# Lipids and metabolites detected in livers of high-fat-diet-fed mice (positive-ion lipidomics)

C57BL/6 mice were fed a high-fat diet for 16 weeks to model metabolic dysfunction-associated steatotic liver disease. One group was left untreated. In the other two, during the final four weeks, mice were injected into the tail vein twice weekly with either control silica-BSA nanoparticles or a lipid droplet inhibitor. The inhibitor combines mesoporous silica with a diacylglycerol-binding PKCα C1A domain and a triacylglycerol-hydrolysing lipase. Lyophilized liver was extracted with chloroform and methanol and analysed by reversed-phase LC-MS in positive-ion mode.

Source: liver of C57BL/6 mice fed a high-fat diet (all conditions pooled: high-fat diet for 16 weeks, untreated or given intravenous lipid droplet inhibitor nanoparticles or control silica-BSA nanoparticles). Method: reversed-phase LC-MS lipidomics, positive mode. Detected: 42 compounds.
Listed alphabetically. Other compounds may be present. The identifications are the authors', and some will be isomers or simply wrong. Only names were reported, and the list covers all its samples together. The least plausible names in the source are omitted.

  Betaine
  CAR 20:4
  Carnitine
  Cer 18:0;O2/22:0
  Cer 18:0;O2/24:0
  Cer 18:1;O2/18:0
  Cer 18:1;O2/20:0
  Cer 18:1;O2/22:0
  Cer 18:1;O2/24:0
  Cer 18:1;O2/24:1
  Choline
  Coenzyme Q9
  Creatine
  DG 16:0_18:2
  DG 18:1_18:2
  Glycerophosphocholine
  Hypoxanthine
  LPC 16:0
  LPC O-16:0
  LPC O-18:0
  LPE 18:0
  LPE 18:1
  MG 18:1
  Nicotinamide
  PC 16:0_20:5
  PC 16:0_22:6
  PC 18:0_18:1
  PC 18:0_22:6
  PC 18:1_18:2
  PC O-16:0_18:1
  PC P-18:0/20:4
  PE 16:0_18:2
  PE 18:0_18:1
  PE 18:0_22:6
  Phenylalanine
  SM 18:1;O2/16:0
  SM 18:1;O2/18:0
  SM 18:1;O2/22:0
  SM 18:1;O2/24:0
  SM 18:1;O2/24:1
  Sphinganine
  Sphingosine

Sphingolipids make up much of this list. They include ceramides and sphingomyelins with very-long acyl chains (22:0, 24:0, 24:1), dihydroceramides, and the free sphingoid bases sphingosine and sphinganine. Coenzyme Q9, the main ubiquinone form in mice, was detected along with the neutral lipids diacylglycerol and monoacylglycerol. Choline-related polar metabolites such as betaine, choline and glycerophosphocholine also appear.